# Small molecules in human Huh7 hepatocellular carcinoma cells by positive-mode LC-MS

Huh7 is a widely used human liver cancer (hepatoma) cell line. Cells grown in standard serum-containing medium were washed, pelleted, freeze-dried and extracted with cold methanol. The extracts were then profiled by untargeted reverse-phase liquid chromatography–mass spectrometry in positive ion mode.

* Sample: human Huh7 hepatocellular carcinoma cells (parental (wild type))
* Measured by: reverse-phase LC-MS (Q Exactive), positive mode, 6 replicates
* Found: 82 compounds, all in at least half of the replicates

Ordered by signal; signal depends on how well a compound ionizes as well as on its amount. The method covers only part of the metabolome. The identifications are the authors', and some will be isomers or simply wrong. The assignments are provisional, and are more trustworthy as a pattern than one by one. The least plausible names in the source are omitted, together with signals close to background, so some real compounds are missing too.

PC 14:0_18:1; Hypoxanthine; PC 16:0_18:2; SM 34:1;O2; Nicotinamide; Creatine; LPC 18:1; PC 14:0_16:0; Arginine; Glutathione disulfide; Betaine; PC 16:1_16:1; PE 18:0_20:4.
CAR 3:0; PC 16:0_22:6; PE 16:0_18:1; PE 18:0_18:2; AMP; Pyroglutamic acid; Guanine; LPE 18:1; PE 16:0_18:2; 5'-Methylthioadenosine; LPC 18:2; Leucine; Cer 18:1;O2/24:1.
Adenosine; CAR 2:0; Glutamic acid; Phenylalanine; PE 16:0_22:6; PS 16:0_18:1; PS 18:0_20:4; GMP; Choline; Glutamine; Pantothenic acid; PI 18:0_20:4; CMP.
SM 18:1;O2/18:1; DG 16:0_18:1; Tyrosine; Glucosamine 6-phosphate; 1-Methyladenosine; N-Acetylglutamine; Methionine; S-Adenosylhomocysteine; Histidine; LacCer 18:1;O2/16:0; SM 18:1;O2/18:0; CDP-choline; Threonine.
DG 18:0_20:4; Methionine sulfoxide; ADP; LPC P-16:0; Linoleic acid; CAR 18:1; LPC P-18:0; 3-Hydroxyisovalerylcarnitine; N-Acetylneuraminic acid; Hypotaurine; Mannose 6-phosphate; CAR 16:0; Glycine.
HexCer 18:1;O2/24:1; Leu-Glu; Pro-Ala; CAR 6:0; Ile-Arg; CAR 18:2; CDP-ethanolamine; UDP; Pro-Ser; Fructose 1,6-bisphosphate; CDP; UDP-galactose; Glucose 1-phosphate.
Serine; GDP; Pro-Asn; CAR 8:0.

Phosphatidylcholines and sphingomyelin are prominent, as expected for choline-headgroup lipids that ionize strongly in positive mode. Hypoxanthine, nicotinamide, creatine, arginine and glutathione disulfide also rank high. Signal depends on ionization efficiency as well as amount, so ranks are only a rough guide to abundance.